Positive-mode LC-MS metabolites in nasal mucus from people with chronic rhinosinusitis and normal smell

Nasal mucus was absorbed onto a sponge placed in the middle meatus of patients with chronic rhinosinusitis and recovered by centrifugation. These patients had normal olfactory function on the Sniffin' Sticks test. Metabolites were extracted with methanol-acetonitrile and measured by reverse-phase UPLC with high-resolution mass spectrometry in positive electrospray mode.

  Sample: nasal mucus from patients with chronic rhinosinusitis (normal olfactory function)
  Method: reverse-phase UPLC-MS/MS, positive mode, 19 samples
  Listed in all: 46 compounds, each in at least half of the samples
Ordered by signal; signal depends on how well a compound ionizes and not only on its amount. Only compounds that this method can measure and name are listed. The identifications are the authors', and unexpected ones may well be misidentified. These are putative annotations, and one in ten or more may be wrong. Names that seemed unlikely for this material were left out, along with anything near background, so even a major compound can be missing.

CAR 2:0; LPC 16:0; Isoleucine; LPC 18:0; Spermine; Carnitine; CAR 3:0; Valine; Creatine; LPE 18:0; LPC 18:1; Proline; Inosine; Glycerophosphocholine; Nicotinamide; Glutathione disulfide; LPE 18:1; LPE 16:0; LPE 20:4; Spermidine; Glutamic acid; Guanine; LPC 20:4; Histidine; 12,13-DiHOME; Phosphocholine; Uracil; Sphingosine; Ornithine; LPE 22:6.
LPE 18:2; LPC O-16:0; Phenylacetylglutamine; LPC 20:3; CAR 16:0; Adenosine; LPC 16:1; Caffeine; CAR 10:0; Theophylline; CAR 18:0; LPC 14:0; Palmitoylethanolamide; CAR 12:0; Thr-Phe; FA 22:4: seen in 11 of 19.

Acetylcarnitine and lysophosphatidylcholine 16:0 lead the list, followed by branched-chain amino acids, free carnitine and the polyamine spermine. Caffeine and theophylline were also detected, most likely from the diet reaching airway secretions.